## Metabolites annotated in mouse brain hemispheres after permanent middle cerebral artery occlusion (negative-mode LC-MS)

Mice were given either an oral ketone ester, (R)-3-hydroxybutyl (R)-3-hydroxybutyrate, or saline before permanent occlusion of the middle cerebral artery, a model of ischemic stroke. The ester is hydrolysed into 1,3-butanediol and the ketone body 3-hydroxybutyrate, producing sustained ketosis. Brains were split into the ischemic and contralateral hemispheres, extracted in methanol and surveyed by reverse-phase LC-MS in negative ion mode. This page lists the compounds annotated across all hemispheres and both treatments together.

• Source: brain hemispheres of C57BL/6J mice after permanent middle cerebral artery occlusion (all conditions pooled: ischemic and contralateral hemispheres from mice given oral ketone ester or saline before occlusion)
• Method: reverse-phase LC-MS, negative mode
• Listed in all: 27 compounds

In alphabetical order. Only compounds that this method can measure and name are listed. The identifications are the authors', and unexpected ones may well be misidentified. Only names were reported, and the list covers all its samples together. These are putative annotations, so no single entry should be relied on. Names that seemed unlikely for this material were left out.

• 2-Oxoglutaric acid
• 3-Phosphoglyceric acid
• Acetoacetic acid
• Adenosine
• AMP
• Citric acid
• Dehydroascorbic acid
• Fructose 1,6-bisphosphate
• Fumaric acid
• Glucose 6-phosphate
• Glutamic acid
• Glutathione disulfide
• GMP
• Guanosine
• Hypoxanthine
• Inosine
• Lactic acid
• Malic acid
• N-Acetylalanine
• N-Acetylaspartic acid
• N-Acetylglutamic acid
• Pyruvic acid
• Succinic acid
• Taurine
• Threonic acid
• Uric acid
• Xanthine

Many annotations are intermediates of glycolysis and the citric acid cycle, such as glucose 6-phosphate, fructose 1,6-bisphosphate, pyruvate, lactate, citrate, 2-oxoglutarate, succinate, fumarate and malate. Purine breakdown products from adenosine and inosine through hypoxanthine, xanthine and uric acid also appear. N-acetylaspartate, a neuron-enriched metabolite, and the ketone body acetoacetate are included as well; because the list pools saline-treated and ketone ester-treated animals and both hemispheres, it says nothing about which group each compound comes from.